17alpha-Hydroxypregnenolone 3-sulfate

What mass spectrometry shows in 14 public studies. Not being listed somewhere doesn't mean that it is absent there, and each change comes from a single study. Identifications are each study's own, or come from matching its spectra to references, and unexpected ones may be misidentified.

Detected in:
blood plasma (Homo sapiens): 9 studies
blood serum (Homo sapiens): 3 studies
feces (Homo sapiens): 1 study
meconium (Homo sapiens): 1 study